**gamma-Glu-Ser**

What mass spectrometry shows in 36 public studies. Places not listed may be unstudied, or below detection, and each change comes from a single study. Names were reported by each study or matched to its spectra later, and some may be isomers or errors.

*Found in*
  blood serum (Homo sapiens) — 5 studies
  blood serum (Mus musculus) — 5 studies
  feces (Homo sapiens) — 4 studies
  blood plasma (Homo sapiens) — 2 studies
  blood plasma (Mus musculus) — 2 studies
  feces (Mus musculus) — 2 studies
  brain (Mus musculus) — 2 studies
  taproot (Beta vulgaris) — 1 study
  colostrum (Homo sapiens) — 1 study
  HEK293 cells (Homo sapiens) — 1 study
  skin (Homo sapiens) — 1 study
  patient-derived xenograft tumor (Homo sapiens with Mus musculus) — 1 study
  glioblastoma xenograft (Homo sapiens with Mus musculus) — 1 study
  Panc 10.05 cells (Homo sapiens) — 1 study
  ISE6 cells (Ixodes scapularis) — 1 study
  ISE6 cells (Ixodes scapularis with Anaplasma phagocytophilum) — 1 study
  ISE6 cells (Ixodes scapularis with Borrelia burgdorferi) — 1 study
  ISE6 cells (Ixodes scapularis with Rickettsia buchneri) — 1 study
  MSIE cells (Mus musculus) — 1 study
  cecal contents (Mus musculus) — 1 study
  intestine (Mus musculus) — 1 study
  liver (Mus musculus) — 1 study
  visceral white adipose tissue (Mus musculus) — 1 study
  placenta (Mus musculus) — 1 study
  fetal serum (Mus musculus) — 1 study
  striatum (Mus musculus) — 1 study
  cecal content (Rattus norvegicus) — 1 study
  blood serum (Rattus norvegicus) — 1 study
  heart (Sus scrofa) — 1 study
  supragingival dental plaque (microbial community with Homo sapiens) — 1 study

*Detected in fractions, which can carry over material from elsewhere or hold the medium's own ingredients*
  MSIE cells, culture medium (Mus musculus) — 1 study

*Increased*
  mid-brain segment including basal ganglia of C57BL/6 mice; postnatal day 56 vs postnatal day 21, vehicle-treated: 1.6× (n=6)
  feces of people taking metformin; high vs low responders to metformin: 1.7× (n=23)
  taproots of greenhouse-grown sugarbeet (Beta vulgaris) plants; 120 d storage at 5 °C vs at harvest: 2.5× (n=6)
  taproots of greenhouse-grown sugarbeet (Beta vulgaris) plants; 120 d storage at 12 °C vs at harvest: 4.2× (n=6)

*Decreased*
  blood serum of 87-week-old female C57BL/6J mice; calorie restriction (fasted overnight) vs ad libitum feeding (not fasted): 1.7× (n=8)
  blood serum of 87-week-old female C57BL/6J mice; 8 h time-restricted feeding (fasted overnight) vs ad libitum feeding (not fasted): 1.6× (n=7)
  skin biopsies from the lower leg of older human adults; acute wound edge day 1 vs unwounded skin: 4.1× (n=13)
  skin biopsies from the lower leg of older human adults; acute wound edge day 7 vs unwounded skin: 4.7× (n=13)
  skin biopsies from the lower leg of older human adults; chronic venous ulcer edge vs unwounded skin: 5.5× (n=9)